Metabolites detected in Caulobacter crescentus cells by ion-pairing nano LC-MS in negative mode

Caulobacter crescentus is an aquatic bacterium whose cell cycle is easy to synchronize, because newborn swarmer cells can be separated from the rest of the culture. Synchronized and asynchronous cultures were sampled over 160 minutes and extracted by fast filtration into cold acidified solvent. A fully 13C-labelled cell extract served as internal standard, and only signals with a labelled counterpart were kept as cellular metabolites. Ion-pairing chromatography with negative ionization favours phosphorylated and other anionic compounds.

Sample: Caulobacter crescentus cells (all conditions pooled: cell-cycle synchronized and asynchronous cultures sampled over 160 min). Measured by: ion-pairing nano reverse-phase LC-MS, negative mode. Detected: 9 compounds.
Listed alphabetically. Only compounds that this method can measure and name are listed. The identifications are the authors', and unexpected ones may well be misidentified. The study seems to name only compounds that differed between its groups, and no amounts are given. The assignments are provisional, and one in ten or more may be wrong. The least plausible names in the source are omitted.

- 2-Deoxyglucose 6-phosphate or Rhamnulose 1-phosphate or Fuculose 1-phosphate
- 4-(Cytidine 5'-diphospho)-2-C-methylerythritol
- 5'-Phosphoribosyl-N-formylglycinamide
- AICAR
- Cyclic di-GMP
- GDP-4-dehydro-6-deoxy-D-mannose
- GDP-fucose
- GDP-N-acetylperosamine
- Glutathione disulfide

Most of these names are phosphorylated compounds. They include GDP-linked sugars (GDP-fucose and GDP-N-acetylperosamine, which serve as donors for cell-surface glycans, and their precursor GDP-4-dehydro-6-deoxy-D-mannose), purine-synthesis intermediates (AICAR and formylglycinamide ribonucleotide), and an intermediate of the MEP isoprenoid pathway. Cyclic di-GMP, a bacterial second messenger, and oxidized glutathione were also detected, and one mass could not be told apart among three isomeric sugar phosphates.